# Positive-mode metabolite levels in blackcurrant berries (cv. Narve Viking) across ripening temperatures, photoperiods and outdoor growth

Blackcurrant plants were held in a phytotron at constant 12, 18 or 24 °C during the last three weeks of berry ripening. Each temperature was combined with a natural long day (about 18 h), a 10 h short day, or a 10 h short day with a 3 h low-intensity night interruption. Comparison plants grew in pots outdoors under ambient summer conditions. Ripe berries were profiled by untargeted liquid chromatography–mass spectrometry in positive ion mode.

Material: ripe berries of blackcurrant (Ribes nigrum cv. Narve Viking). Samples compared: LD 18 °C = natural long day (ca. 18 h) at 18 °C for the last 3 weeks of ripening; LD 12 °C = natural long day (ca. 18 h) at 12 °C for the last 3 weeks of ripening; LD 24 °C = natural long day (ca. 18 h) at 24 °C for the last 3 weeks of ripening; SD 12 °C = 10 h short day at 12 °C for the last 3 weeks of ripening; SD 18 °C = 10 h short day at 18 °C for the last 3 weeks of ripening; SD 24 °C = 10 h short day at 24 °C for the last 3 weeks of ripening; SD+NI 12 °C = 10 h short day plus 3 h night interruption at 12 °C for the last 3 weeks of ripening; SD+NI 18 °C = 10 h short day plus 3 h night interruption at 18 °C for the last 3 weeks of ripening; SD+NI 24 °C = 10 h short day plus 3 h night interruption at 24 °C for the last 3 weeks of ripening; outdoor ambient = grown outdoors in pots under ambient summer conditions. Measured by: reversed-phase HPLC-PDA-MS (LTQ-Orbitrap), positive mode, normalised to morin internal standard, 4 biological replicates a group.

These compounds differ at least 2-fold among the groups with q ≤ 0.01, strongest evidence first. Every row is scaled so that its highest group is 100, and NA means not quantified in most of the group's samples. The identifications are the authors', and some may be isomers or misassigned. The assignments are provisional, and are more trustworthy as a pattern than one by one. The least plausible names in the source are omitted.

metabolite	LD 18 °C	LD 12 °C	LD 24 °C	SD 12 °C	SD 18 °C	SD 24 °C	SD+NI 12 °C	SD+NI 18 °C	SD+NI 24 °C	outdoor ambient
Delphinidin 3-(6-p-coumaroyl)glucoside	40	16	23	13	40	34	14	38	27	100
Tryptophan	32	10	74	14	31	49	25	46	100	44
Cyanidin coumaroyl glucoside	43	23	24	17	39	33	18	37	27	100
Gallic acid	42	32	92	31	44	93	35	45	100	86
Petunidin 3-glucoside	39	32	42	20	39	50	23	34	51	100
Epigallocatechin	50	60	100	67	50	82	75	55	99	38
Catechin	49	52	98	58	56	80	63	55	100	40
Myricetin	45	43	37	39	49	47	41	44	37	100
Phenylalanine	72	39	89	46	63	81	58	65	100	87
Petunidin 3-rutinoside	64	57	35	43	62	38	51	55	45	100
Myricetin 3-rutinoside	92	69	48	62	87	53	62	82	50	100
Leucine	57	37	77	33	44	50	43	61	100	62
Coumaroylquinic acid	48	63	100	80	45	76	74	57	87	38
Kaempferol	47	30	87	50	67	93	60	55	76	100
Chlorogenic acid	54	58	100	70	63	75	68	63	97	45

Outdoor berries stand out for acylated and other anthocyanins (delphinidin and cyanidin coumaroyl glucosides, petunidin glycosides) and myricetin, while having the lowest flavan-3-ols such as catechin and epigallocatechin. Those flavan-3-ols are highest in the 24 °C groups. Phenylalanine, tryptophan and leucine are lowest at 12 °C and peak at 24 °C with night interruption.